# Small-molecule composition of loquat (Eriobotrya japonica) honey, positive-ion mode

Mature loquat honey was obtained from beekeepers whose hives stood close to flowering loquat trees in Anhui Province, China. Honey carries nectar compounds along with material added by bees and pollen grains. Metabolites were measured by widely targeted UPLC-MS/MS in MRM mode, with this page covering compounds ionised in positive mode.

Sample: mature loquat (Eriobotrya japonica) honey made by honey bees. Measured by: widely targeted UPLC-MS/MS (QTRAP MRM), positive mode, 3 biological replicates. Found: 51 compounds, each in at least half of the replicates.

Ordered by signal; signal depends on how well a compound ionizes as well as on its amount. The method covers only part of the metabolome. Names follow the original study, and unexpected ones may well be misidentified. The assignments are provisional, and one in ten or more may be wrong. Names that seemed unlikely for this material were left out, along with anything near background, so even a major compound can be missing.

Lysine; Glutamine; Proline; Phenylalanine; Glycerophosphocholine; Tricoumaroyl spermidine; Adenosine (tentative); Glutamic acid; Histidine; Pyroglutamic acid; Asparagine; Adenine; AMP; Valine; Phosphocholine; Guanosine; Tyrosine (tentative); LPC 16:0.
Pantothenic acid; Ornithine; Arginine; LPC 18:3; Betaine; Inosine; Nicotinic acid; LPC 18:1; 5-Methylfurfural; Tryptophan; LPE 16:0; Cytidine; LPC 18:2; Aspartic acid; LPE 18:3; GMP; 2-Aminoadipic acid; LPE 18:2.
LPE 18:1 (tentative); 1-Aminocyclopropanecarboxylic acid; Serine; Spermidine; N1,N10-Dicoumaroylspermidine; 4-Hydroxycinnamic acid; 5'-Methylthioadenosine; Nicotinamide; Cytosine; Citrulline; Benzoic acid; Astragalin (tentative); Isoquercitrin (tentative); Quercetin; Rutin.

Free amino acids lead the list, with lysine, glutamine, proline and phenylalanine at the top. Lysophosphatidylcholines and lysophosphatidylethanolamines of several chain types are detected, along with adenosine, AMP and GMP. These probably come from pollen and bee-derived material in the honey. The three honey samples came from only two beekeepers, so they are not fully independent replicates.